Polar metabolites identified in haemolymph of the tsetse fly Glossina morsitans morsitans after a bloodmeal

Haemolymph was collected from the severed legs of male tsetse flies at 0, 5 or 10 hours after they fed on horse blood, with or without nitisinone added. The samples were filtered to remove blood cells and analysed by hydrophilic-interaction liquid chromatography–mass spectrometry. Nitisinone blocks 4-hydroxyphenylpyruvate dioxygenase, the second enzyme in tyrosine breakdown, which blood-feeding insects need to clear the large tyrosine load of a bloodmeal. This list pools all time points and both treatments, so it shows which compounds were found and not how they change.

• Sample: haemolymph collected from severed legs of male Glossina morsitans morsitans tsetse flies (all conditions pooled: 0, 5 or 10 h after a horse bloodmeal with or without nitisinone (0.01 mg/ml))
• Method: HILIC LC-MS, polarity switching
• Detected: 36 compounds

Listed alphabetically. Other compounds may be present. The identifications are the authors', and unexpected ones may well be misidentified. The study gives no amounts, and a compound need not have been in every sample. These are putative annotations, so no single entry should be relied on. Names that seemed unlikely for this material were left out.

• 4-Guanidinobutanoic acid
• Acetylcholine
• Acetylserine
• Aconitic acid
• Asparagine
• Aspartic acid
• CAR 3:0
• CAR 4:0
• Citric acid
• Creatinine
• Cytosine
• Fumaric acid
• Glutamine
• Glycerophosphoric acid
• Hydroxybutyric acid
• Hydroxyphenyllactic acid
• Hydroxyproline
• Leucine
• Malic acid
• Methionine
• Methylbutyrylcarnitine
• N-Acetylputrescine
• N-Acetylserotonin
• N6,N6,N6-Trimethyllysine
• Ornithine
• Orotic acid
• Phenylalanine
• Phosphoethanolamine
• Pipecolic acid
• Proline
• Pyroglutamic acid
• Threonine
• Tryptophan
• Tyrosine
• Valine
• Xanthine

The detected compounds include tyrosine, phenylalanine and 4-hydroxyphenyllactic acid, which sit on the tyrosine degradation route targeted by nitisinone. Several citric acid cycle intermediates (citric, aconitic, fumaric and malic acid) are present, along with proline, a main flight-muscle fuel in tsetse. Flies were sampled within hours of a horse bloodmeal, so some compounds may come from the digesting meal rather than from the fly's own metabolism.